Polar metabolites detected in mouse bone marrow-derived macrophages grown on plastic or in 3D collagen gels

Macrophages were derived from the bone marrow of C57BL/6 mice and grown either on standard 2D plastic or embedded in a 3D bovine type I collagen gel, meant to better mimic the tissue environment. Some cultures were left unactivated, and others were given IL-4 and IL-13, cytokines that drive an alternative, repair-associated macrophage state. Cells were released with collagenase, washed, and their water-soluble metabolites were extracted and analysed by hydrophilic interaction chromatography with positive- and negative-mode mass spectrometry. Names were assigned by matching authentic standards.

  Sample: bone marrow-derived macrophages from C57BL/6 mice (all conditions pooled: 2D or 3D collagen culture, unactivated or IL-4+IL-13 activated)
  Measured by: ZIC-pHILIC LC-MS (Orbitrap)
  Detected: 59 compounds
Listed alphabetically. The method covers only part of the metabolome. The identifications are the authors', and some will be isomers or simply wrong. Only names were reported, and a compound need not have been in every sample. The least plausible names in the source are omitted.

  2-Oxoglutaric acid
  Acetyl-CoA
  Adenine
  Adenosine
  ADP
  Alanine
  Asparagine
  Aspartic acid
  ATP
  cis-Aconitic acid
  Coenzyme A
  Creatine
  CTP
  Cyclic ADP-ribose
  Deoxyuridine
  GDP
  GDP-mannose
  Glutamic acid
  Glutamine
  Glutathione
  Glutathione disulfide
  Glycerophosphocholine
  GTP
  Hypoxanthine
  IMP
  Inosine
  Isocitric acid
  Isoleucine
  Itaconic acid
  Lactic acid
  Leucine
  Malic acid
  Methionine
  Myristic acid
  N-Acetylaspartic acid
  NAD+
  NADH
  NADP+
  Phenylalanine
  Phosphocreatine
  Phosphoethanolamine
  Pipecolic acid
  Proline
  Pyridoxine
  Pyroglutamic acid
  Sedoheptulose 7-phosphate
  Succinic acid
  Taurine
  Threonic acid
  Threonine
  Tryptophan
  Tyrosine
  UDP
  UDP-glucose
  UDP-N-acetylglucosamine
  Uracil
  Uridine
  UTP
  Valine

The list spans glycolysis and the TCA cycle (lactate, citrate-cycle acids, 2-oxoglutarate), amino acids, nucleotides and nucleotide sugars, and redox cofactors such as NAD+, NADH, NADP+ and glutathione. Itaconic acid, a metabolite made by activated macrophages from cis-aconitate, and cyclic ADP-ribose, a product of the NAD+-consuming enzyme CD38, are both among the detected compounds. Pyridoxine is a vitamin that mammalian cells cannot make; it is an ingredient of the culture medium, so it reflects uptake or carry-over.